== Perfluorooctanesulfonic acid ==

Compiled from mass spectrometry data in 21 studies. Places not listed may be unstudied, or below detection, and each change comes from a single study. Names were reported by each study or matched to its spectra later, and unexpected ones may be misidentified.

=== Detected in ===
blood plasma (Homo sapiens) | 12 studies
blood serum (Homo sapiens) | 7 studies
breast tumor (Homo sapiens) | 1 study
pancreas (Homo sapiens) | 1 study